== Effect of sodium butyrate on small molecules in mouse small intestinal epithelial (MSIE) cells, reverse-phase negative-mode LC-MS ==

Butyrate is a short-chain fatty acid made by gut bacteria from dietary fibre. It is a major fuel for intestinal epithelium and an inhibitor of histone deacetylases. Immortalized mouse small intestinal epithelial (MSIE) cells were cultured with or without 2 mM sodium butyrate for two days, and the cell pellets were profiled by untargeted LC-MS/MS in reverse-phase negative-ion mode.

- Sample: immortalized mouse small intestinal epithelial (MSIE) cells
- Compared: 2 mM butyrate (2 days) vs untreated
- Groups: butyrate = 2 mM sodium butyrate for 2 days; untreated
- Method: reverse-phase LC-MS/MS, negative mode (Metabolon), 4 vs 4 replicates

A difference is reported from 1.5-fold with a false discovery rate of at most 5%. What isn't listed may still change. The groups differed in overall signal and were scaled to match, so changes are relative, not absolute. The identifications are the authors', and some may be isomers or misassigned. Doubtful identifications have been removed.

Of 143 compounds tested, 31 were higher and 14 lower in “butyrate” than in “untreated”.

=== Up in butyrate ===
- Taurine — 6.6×, 4/4 agree
- S-(1,2-Dicarboxyethyl)glutathione — 6.2×, 4/4 agree
- Deoxyinosine — 4.4×, 4/4 agree
- MG 20:4 — 3.7×, 4/4 agree
- MG 20:2 (tentative) — 3.5×, 4/4 agree
- Thymine — 3.2×, 4/4 agree
- MG 18:2 — 3.2×, 4/4 agree
- Malic acid — 3×, 4/4 agree
- FA 22:4 — 2.9×, 4/4 agree
- MG 14:0 — 2.5×, 4/4 agree
- Pantothenic acid — 2.4×, 4/4 agree
- dAMP 3' — 2.3×, 4/4 agree
- LPC 20:4 (tentative) — 2.2×, 4/4 agree
- FA 20:1 — 2.1×, 4/4 agree
- Deoxyguanosine — 2.1×, 4/4 agree
- MG 18:1 — 2.1×, 4/4 agree
- Hypoxanthine — 2.1×, 4/4 agree
- FA 22:3 (tentative) — 2×, 4/4 agree
- Pyroglutamic acid — 2×, 4/4 agree
- FA 22:5 — 2×, 4/4 agree
- FA 22:2 — 1.9×, 4/4 agree
- Arachidonic acid — 1.8×, 4/4 agree
- FA 20:2 — 1.7×, 4/4 agree
- LPE 22:6 (tentative) — 1.7×, 4/4 agree
- 4-Hydroxyphenyllactic acid — 1.7×, 4/4 agree
- Thymidine 3'-monophosphate — 1.7×, 4/4 agree
- LPE 18:0 (tentative) — 1.7×, 4/4 agree
- Thymidine — 1.6×, 4/4 agree
- Linoleic acid — 1.5×, 4/4 agree

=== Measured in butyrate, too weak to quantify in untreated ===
- FA 24:6 — 4/4 replicates
- CoA-glutathione (tentative) — 4/4 replicates

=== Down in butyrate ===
- Adenosine 2'-phosphate — 7.1×, 4/4 agree
- Inositol trisphosphate — 4.9×, 2/2 agree
- dTMP — 2.7×, 4/4 agree
- Phosphoenolpyruvic acid — 2.7×, 4/4 agree
- 3'-UMP — 2.5×, 4/4 agree
- 3-Phosphoglyceric acid — 2.3×, 4/4 agree
- Dephospho-CoA — 1.9×, 4/4 agree
- dAMP — 1.8×, 4/4 agree
- Uridine — 1.8×, 4/4 agree
- UMP — 1.7×, 4/4 agree
- 3'-AMP — 1.7×, 4/4 agree
- 3'-GMP — 1.7×, 4/4 agree
- N-Acetylmethionine — 1.5×, 4/4 agree

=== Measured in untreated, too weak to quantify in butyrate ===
- Inositol tetrakisphosphate — 4/4 replicates

Taurine, several monoacylglycerols and long-chain polyunsaturated fatty acids (22:4, 22:5, arachidonic acid) are higher in butyrate-treated cells. The glycolytic intermediates phosphoenolpyruvate and 3-phosphoglycerate are lower, as are several mono- and deoxynucleotides.